Title: Annotated metabolites in dried leaves of Lychnophora santosii

Leaves of Lychnophora santosii, a Brazilian shrub of the tribe Vernonieae in the daisy family (Asteraceae), were air-dried, extracted with aqueous ethanol and defatted with hexane. The extract was profiled by liquid chromatography with high-resolution Orbitrap mass spectrometry within a screen for inhibitors of Leishmania major dihydroorotate dehydrogenase, an enzyme of pyrimidine synthesis. Names come from matching against an in-house Asteraceae library and are mostly tentative.

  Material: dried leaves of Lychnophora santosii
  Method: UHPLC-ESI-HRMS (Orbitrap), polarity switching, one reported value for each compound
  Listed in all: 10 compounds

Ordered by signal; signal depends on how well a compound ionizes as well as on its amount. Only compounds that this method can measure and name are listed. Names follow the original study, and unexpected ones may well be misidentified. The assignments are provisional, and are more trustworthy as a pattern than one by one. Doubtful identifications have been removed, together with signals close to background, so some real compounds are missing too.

3,5-Dicaffeoylquinic acid; 4,5-Dicaffeoylquinic acid; Cryptochlorogenic acid; Quinic acid; 5-O-Feruloylquinic acid; Vicenin 2; Tiliroside; Budlein B; 3,4,5-Tricaffeoylquinic acid; Methyl 4-O-caffeoylquinate.

Dicaffeoylquinic acids dominate, with 3,5-dicaffeoylquinic acid first, and a tricaffeoylquinic acid is also annotated. Budlein B, a furanoheliangolide sesquiterpene lactone of the kind known from Lychnophora, is among the annotated compounds.